Water-soluble metabolites in salt marsh tidal creek surface sediment, Venice lagoon (HILIC LC-MS, negative mode)

Surface sediment from the top 2.5 cm was collected at low tide from inner tidal creeks in a natural and a restored area of a salt marsh in the southern Venice lagoon, Italy. Sediment was extracted with methanol–water and chloroform, and the aqueous phase was analysed by hydrophilic interaction liquid chromatography–mass spectrometry in negative ionization mode. Compounds were named tentatively by matching spectra against reference libraries of authentic standards. The metabolites in such sediment come from a mix of microbes, plants and animals, along with material from the water.

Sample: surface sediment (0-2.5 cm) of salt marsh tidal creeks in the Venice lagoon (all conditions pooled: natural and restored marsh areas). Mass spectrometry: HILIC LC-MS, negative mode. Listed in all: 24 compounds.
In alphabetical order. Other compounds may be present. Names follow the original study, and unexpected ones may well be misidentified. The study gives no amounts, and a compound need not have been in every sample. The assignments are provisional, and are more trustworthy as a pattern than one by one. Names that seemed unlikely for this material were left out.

- 2-Aminoadipic acid
- 3-Hydroxybutyric acid
- Aspartic acid
- Cytidine
- Fumaric acid
- Glutamic acid
- Glutamine
- Guanine
- Guanosine
- Hypoxanthine
- Inosine
- Leucine
- Mannitol
- Mannose
- Nicotinic acid
- Palmitoleic acid
- Phenylalanine
- Pseudouridine
- Sucrose
- Taurine
- Trehalose
- Tyrosine
- Uridine
- Xanthine

Most of the names fall into a few recognisable groups: amino acids such as glutamate, aspartate, glutamine and leucine; purine and pyrimidine bases and nucleosides such as hypoxanthine, xanthine, inosine, guanosine and uridine; and compatible solutes and sugars such as trehalose, mannitol, sucrose and taurine, which organisms commonly use to cope with salinity. All identifications are tentative library matches, and no amounts are available, so the list says nothing about relative abundance.